## Metabolite profiles of mouse dendritic cells lacking the creatine transporter or given creatine

Dendritic cells grown from mouse bone marrow were stimulated with LPS for a day. Cells from wild-type mice and from mice lacking the creatine transporter Slc6a8 were cultured in medium with ordinary serum, while wild-type cells were also cultured in medium with dialyzed serum, which lacks most small molecules, with or without added creatine. Creatine taken up by cells is phosphorylated by creatine kinase to phosphocreatine, a reserve that regenerates ATP.

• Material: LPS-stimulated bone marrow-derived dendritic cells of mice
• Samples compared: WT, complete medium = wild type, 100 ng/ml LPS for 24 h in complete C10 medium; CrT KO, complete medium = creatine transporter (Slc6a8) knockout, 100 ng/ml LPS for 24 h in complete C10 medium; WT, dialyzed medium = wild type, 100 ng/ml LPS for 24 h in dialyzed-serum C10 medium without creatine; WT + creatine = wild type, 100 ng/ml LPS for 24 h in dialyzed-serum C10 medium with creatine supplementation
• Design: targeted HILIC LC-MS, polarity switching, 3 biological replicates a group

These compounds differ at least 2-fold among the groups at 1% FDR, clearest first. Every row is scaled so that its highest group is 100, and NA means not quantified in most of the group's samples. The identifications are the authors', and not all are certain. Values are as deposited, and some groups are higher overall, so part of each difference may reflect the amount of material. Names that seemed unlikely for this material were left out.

• Phosphocreatine	WT, complete medium = 6, CrT KO, complete medium = <1, WT, dialyzed medium = 2, WT + creatine = 100
• Creatinine	WT, complete medium = 10, CrT KO, complete medium = 8, WT, dialyzed medium = 2, WT + creatine = 100
• Sorbitol	WT, complete medium = 99, CrT KO, complete medium = 100, WT, dialyzed medium = 7, WT + creatine = 3
• Creatine	WT, complete medium = 12, CrT KO, complete medium = 3, WT, dialyzed medium = 9, WT + creatine = 100
• 2-Aminobutyric acid	WT, complete medium = 100, CrT KO, complete medium = 94, WT, dialyzed medium = 2, WT + creatine = <1
• Carbamoylaspartic acid	WT, complete medium = 64, CrT KO, complete medium = 58, WT, dialyzed medium = 100, WT + creatine = 2
• Carnitine	WT, complete medium = 88, CrT KO, complete medium = 100, WT, dialyzed medium = 40, WT + creatine = 9
• Fructose	WT, complete medium = 100, CrT KO, complete medium = 83, WT, dialyzed medium = 8, WT + creatine = 4
• Fructose 1,6-bisphosphate	WT, complete medium = 41, CrT KO, complete medium = 100, WT, dialyzed medium = 26, WT + creatine = 12
• Pantothenic acid	WT, complete medium = 92, CrT KO, complete medium = 100, WT, dialyzed medium = 30, WT + creatine = 18
• Glyceraldehyde 3-phosphate	WT, complete medium = 47, CrT KO, complete medium = 100, WT, dialyzed medium = 36, WT + creatine = 18
• CAR 2:0	WT, complete medium = 100, CrT KO, complete medium = 90, WT, dialyzed medium = 35, WT + creatine = 19
• Acetylcholine	WT, complete medium = 98, CrT KO, complete medium = 100, WT, dialyzed medium = 61, WT + creatine = 24
• Orotic acid	WT, complete medium = 99, CrT KO, complete medium = 100, WT, dialyzed medium = 98, WT + creatine = 25
• Uracil	WT, complete medium = 60, CrT KO, complete medium = 57, WT, dialyzed medium = 100, WT + creatine = 18
• UDP	WT, complete medium = 59, CrT KO, complete medium = 49, WT, dialyzed medium = 100, WT + creatine = 24
• Orotidine	WT, complete medium = 45, CrT KO, complete medium = 49, WT, dialyzed medium = 100, WT + creatine = 25
• UMP	WT, complete medium = 57, CrT KO, complete medium = 51, WT, dialyzed medium = 100, WT + creatine = 27
• PRPP	WT, complete medium = 46, CrT KO, complete medium = 58, WT, dialyzed medium = 100, WT + creatine = 18
• Glucose 6-phosphate or Fructose 6-phosphate	WT, complete medium = 71, CrT KO, complete medium = 100, WT, dialyzed medium = 59, WT + creatine = 31
• Glucosamine	WT, complete medium = 61, CrT KO, complete medium = 100, WT, dialyzed medium = 44, WT + creatine = 22
• Isobutyryl-CoA	WT, complete medium = 100, CrT KO, complete medium = 89, WT, dialyzed medium = 66, WT + creatine = 15
• Cysteine	WT, complete medium = 92, CrT KO, complete medium = 74, WT, dialyzed medium = 100, WT + creatine = 30
• Malonyl-CoA	WT, complete medium = 65, CrT KO, complete medium = 62, WT, dialyzed medium = 100, WT + creatine = 28
• Phosphoenolpyruvic acid	WT, complete medium = 72, CrT KO, complete medium = 100, WT, dialyzed medium = 45, WT + creatine = 62
• Dimethylglycine	WT, complete medium = 100, CrT KO, complete medium = 26, WT, dialyzed medium = 58, WT + creatine = 62

Creatine, phosphocreatine and creatinine peak strongly in creatine-supplemented cells, and creatine and phosphocreatine are lowest in transporter-knockout cells. Sorbitol, fructose and 2-aminobutyric acid are high in both ordinary-serum groups and low in both dialyzed-serum groups, a difference that reflects small molecules carried in undialyzed serum. Intermediates of de novo pyrimidine synthesis such as carbamoylaspartic acid, orotidine and UMP peak in dialyzed medium without creatine and are lowest with creatine.